Title: Metabolites in Streptococcus pneumoniae blood isolate 180/15 (serotype 3) grown on glucose, GC-MS

A serotype 3 pneumococcal isolate from blood was cultured in RPMI supplemented with 0.5% glucose until mid-exponential growth (OD600 0.25). Cells were washed in cold PBS and extracted with methanol/water. Small polar metabolites were then profiled by targeted GC-MS after methoximation and silylation. Serotype 3 strains make a thick capsule built from glucose and glucuronic acid.

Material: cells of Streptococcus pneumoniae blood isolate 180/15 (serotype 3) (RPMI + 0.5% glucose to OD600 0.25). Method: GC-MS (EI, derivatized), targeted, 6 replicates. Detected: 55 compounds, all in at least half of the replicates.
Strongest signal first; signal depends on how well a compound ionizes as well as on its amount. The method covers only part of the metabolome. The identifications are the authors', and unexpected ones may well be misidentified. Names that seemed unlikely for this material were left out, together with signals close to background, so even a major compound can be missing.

1. Aspartic acid
2. Leucine
3. Alanine
4. Lactic acid
5. Glycine
6. Valine
7. Isoleucine
8. 3-Phosphoglyceric acid
9. Threonine
10. Serine
11. Glutamic acid
12. Phenylalanine
13. Nicotinamide
14. Proline
15. Uracil
16. Glycerol 3-phosphate
17. Ornithine
18. 2-Phosphoglyceric acid
19. Lauric acid
20. myo-Inositol
21. Myristic acid
22. Ribose 5-phosphate
23. Succinic acid
24. Fructose
25. Adenine
26. Uridine
27. Asparagine
28. Thymine
29. Methionine
30. Adenosine
31. Phosphoenolpyruvic acid
32. Ethanolamine
33. Sedoheptulose 7-phosphate
34. Nicotinic acid
35. Cysteine
36. Maltose
37. Fumaric acid
38. Pyruvic acid
39. Ribose
40. Arginine
41. Putrescine
42. Hypoxanthine
43. Ribitol
44. Orotic acid
45. Guanine
46. 2-Oxoglutaric acid
47. 6-Phosphogluconic acid	seen in 3 of 6
48. Citric acid
49. Homoserine
50. Inosine	seen in 4 of 6
51. Glutamine
52. Thymidine
53. Dihydroorotic acid
54. Malic acid
55. Phosphoethanolamine

Amino acids dominate the upper part of the list: aspartic acid, leucine, alanine, glycine and valine. Lactic acid, the main fermentation product of pneumococci, ranks alongside them. Glycolytic intermediates such as 3-phosphoglyceric acid are also readily detected.